Metabolites annotated in human blood plasma from a Parkinson's disease cohort (HILIC LC-MS/MS, negative ion mode)

Venous blood from people with Parkinson's disease and healthy controls in Wenzhou, China, was collected into sodium heparin tubes and spun down to plasma. The plasma was extracted with methanol, water and dichloromethane. The polar upper phase was separated on an amide HILIC column and analysed by tandem mass spectrometry in negative ion mode. Compounds were named by matching fragmentation spectra against public spectral libraries, so the identifications are putative.

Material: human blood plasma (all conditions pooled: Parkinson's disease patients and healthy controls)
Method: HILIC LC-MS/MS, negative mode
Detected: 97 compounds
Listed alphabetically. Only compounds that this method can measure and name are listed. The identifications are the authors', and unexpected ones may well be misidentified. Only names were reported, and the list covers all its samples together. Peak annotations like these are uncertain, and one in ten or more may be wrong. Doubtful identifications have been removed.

2-Furoylglycine; 2-Hydroxyisobutyric acid; 2-Oxoglutaric acid; 3-(3-Hydroxyphenyl)propionic acid sulfate; 3-Hydroxy-3-methylglutaric acid; 3-Methyl-2-oxovaleric acid; 4-Acetamidobutanoic acid; 4-Hydroxyphenyllactic acid; Acetaminophen sulfate; Acetylglycine; Alanine; Allantoin; alpha-Linolenic acid; Arachidic acid; Arachidonic acid; Bilirubin; Capric acid; Caprylic acid; Citrulline; CMPF.
Dehydroepiandrosterone sulfate; Docosahexaenoic acid; Dodecanedioic acid; Ethylmalonic acid; FA 18:2;O; FA 20:1; FA 20:3; FA 22:4; Fumaric acid; Glucose; Glutamine; Glyceric acid; Glycine; Glycocholic acid; Glycolic acid; Glycoursodeoxycholic acid; Guaiacol sulfate; Guanidoacetic acid; Heptadecanoic acid; Hippuric acid or Cyclamic acid.
Hydroxyisocaproic acid; Hypoxanthine; Imidazoleacetic acid; Indole-3-acetic acid; Indole-3-propionic acid; Indoxyl sulfate; Inosine; Isovalerylglycine; Ketoleucine; Kynurenine; Lauric acid; Linoleic acid; LPC 14:0; LPC 16:0; LPC 18:1; LPC 18:2; LPE 16:0; LPE 18:0; LPE 18:1; LPE 20:4.
LPE 22:4; LPE 22:6; LPE P-16:0; LPI 18:0; Malic acid; Methionine sulfoxide; Myristic acid; N-Acetylaspartic acid; N-Acetylmethionine; N-Acetylserine; N2,N2-Dimethylguanosine; Oleic acid; p-Cresol sulfate; Palmitic acid; Pantothenic acid; Pentadecanoic acid; Phenylacetic acid; Phenylacetylglutamine; Phenylacetylglycine; Pregnenolone sulfate.
Pyrogallol sulfate; Pyroglutamic acid; Pyruvic acid; Serine; Sorbitol; Stearic acid; Taurine; Taurochenodeoxycholic acid; Taurocholic acid; Threonic acid; Tryptophan; Tyrosine; Uric acid; Uridine; Uridine or Pseudouridine; Vanillin 4-sulfate; Xanthosine.

The annotations cover amino acids, free fatty acids, lysophospholipids and conjugated bile acids, along with many compounds that gut bacteria help produce, such as indoxyl sulfate, p-cresol sulfate, phenylacetylglutamine and indole-3-propionic acid. Sulfated dietary phenolics (guaiacol, pyrogallol and vanillin sulfates) and acetaminophen sulfate reflect diet and medication rather than endogenous metabolism. Some features could not be told apart from isomers or from compounds of near-identical mass, and are listed with both candidate names.